## 2,4,6-Trihydroxybenzoic acid

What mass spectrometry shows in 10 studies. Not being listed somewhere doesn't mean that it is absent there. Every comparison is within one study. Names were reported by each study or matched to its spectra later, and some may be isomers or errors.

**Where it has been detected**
urine (Homo sapiens) [3 studies]
feces (Homo sapiens) [3 studies]
fruit and vegetable juice (Malus domestica with Brassica oleracea with Rubus fruticosus with Citrus aurantiifolia with Zingiber officinale) [2 studies]
blood plasma (Homo sapiens) [1 study]
cecal contents (Mus musculus) [1 study]
grain (Oryza sativa) [1 study]
leaf (Vitis vinifera) [1 study]

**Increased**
black rice varieties vs brown rice varieties [mature unmilled grains of Asian rice (Oryza sativa) varieties]: 1300× (n=4)
red rice varieties vs brown rice varieties [mature unmilled grains of Asian rice (Oryza sativa) varieties]: 58× (n=4)
black rice varieties vs red rice varieties [mature unmilled grains of Asian rice (Oryza sativa) varieties]: 18× (n=24)
esca scorched leaves vs healthy vines [leaves of field-grown Vitis vinifera 'Malvasia Fina' vines]: 8.7× (n=6)
esca scorched vs chlorotic leaves [leaves of field-grown Vitis vinifera 'Malvasia Fina' vines]: 6.1× (n=6)